Title: Metabolites in Komagataella phaffii (Pichia pastoris) ethanolic cell extract by reversed-phase LC-MS

This yeast extract is a proposed benchmark material for untargeted metabolomics, made by boiling-ethanol extraction of Komagataella phaffii (Pichia pastoris) cells from a controlled glucose fed-batch fermentation. Dried aliquots from fermentations run in three different years were dissolved in water, acidified with formic acid and separated on an HSS T3 reversed-phase column before high-resolution mass spectrometry. Identifications rest on accurate mass, retention time and MS/MS matching to authentic standards.

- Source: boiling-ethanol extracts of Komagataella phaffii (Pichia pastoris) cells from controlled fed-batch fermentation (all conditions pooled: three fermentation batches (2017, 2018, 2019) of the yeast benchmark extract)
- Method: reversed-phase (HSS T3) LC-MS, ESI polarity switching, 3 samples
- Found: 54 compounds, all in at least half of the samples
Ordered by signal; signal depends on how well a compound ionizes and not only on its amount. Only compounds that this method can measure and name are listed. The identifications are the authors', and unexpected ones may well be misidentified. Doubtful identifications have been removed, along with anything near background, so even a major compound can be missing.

- Glutamic acid
- Arginine
- Glutamine
- Aspartic acid
- Proline
- Pyroglutamic acid
- Ornithine
- Citrulline
- Lysine
- Glutathione
- 5-Aminolevulinic acid
- Cystathionine
- Valine
- Methionine sulfoxide
- 2-Aminoadipic acid
- Histidine
- Gluconic acid
- Asparagine
- Phenylalanine
- Glutathione disulfide
- Serine
- Malic acid
- Isoleucine
- 5'-Methylthioadenosine
- Methionine
- Leucine
- Threonine
- UMP
- Argininosuccinic acid
- UDP-N-acetylglucosamine
- Tyrosine
- Glycerophosphocholine
- NAD+
- GABA
- CMP
- LPE 18:1
- Adenosine
- GMP
- 2-Aminobutyric acid
- 2-Hydroxyglutaric acid
- Tryptophan
- Ketoleucine
- Mevalonic acid
- S-Adenosylhomocysteine
- 2-Oxoadipic acid
- Sphingosine
- Fumaric acid
- Adenine
- UDP-glucose
- Kynurenine
- CDP-choline
- Glyceric acid
- dTMP
- IMP

Glutamate and arginine stand well above the other compounds, followed by glutamine, aspartate and proline. Arginine-pathway intermediates, ornithine, citrulline and argininosuccinate, appear together with glutathione in both its reduced and disulfide forms. Pyroglutamic acid can arise partly from cyclization of glutamine or glutamate during handling or in the ion source, so its signal may not reflect only the cellular pool.